Lipid features in mouse peritoneal macrophages after antibody staining, FACS sorting, or both (negative-mode LC-MS)

Thioglycollate-elicited peritoneal macrophages were collected from C57BL/6 mice by lavage and divided into equal portions. One portion was snap-frozen at once. One was Fc-blocked and stained with a fluorescent anti-CD45 antibody. The other two, one unstained and one stained, were passed whole through a FACS sorter without gating out any subpopulation, so that only the effect of handling and sorting was tested, and cell lipids were then profiled by reversed-phase LC-MS.

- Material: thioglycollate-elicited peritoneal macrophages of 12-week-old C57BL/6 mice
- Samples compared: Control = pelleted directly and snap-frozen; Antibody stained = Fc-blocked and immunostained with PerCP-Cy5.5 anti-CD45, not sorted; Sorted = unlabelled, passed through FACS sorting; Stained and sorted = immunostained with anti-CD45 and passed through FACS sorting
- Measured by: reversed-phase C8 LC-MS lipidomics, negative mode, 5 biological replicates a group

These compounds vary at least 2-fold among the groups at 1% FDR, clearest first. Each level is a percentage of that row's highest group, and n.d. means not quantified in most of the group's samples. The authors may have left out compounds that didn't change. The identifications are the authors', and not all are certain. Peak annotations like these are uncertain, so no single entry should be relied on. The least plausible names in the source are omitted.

name	Control	Antibody stained	Sorted	Stained and sorted
PI 40:4	100	54	10	9
PS 40:5	100	95	25	15
PS 42:4	100	63	17	17
PE P-36:2	26	78	60	100
Glycerophosphoethanolamine	100	85	35	29
Fumaric acid	87	100	38	41
PE 38:2	100	89	34	31
PE P-42:6	85	100	39	50
PE 34:3	48	59	100	99

Polyunsaturated acidic phospholipids such as PI 40:4, PS 40:5 and PS 42:4 are highest in directly frozen cells and fall most in the two sorted groups. PE 34:3 and the plasmalogen PE P-36:2 run the other way. The deposited features were mainly those flagged as differing between groups, so this is not a survey of the whole macrophage lipidome.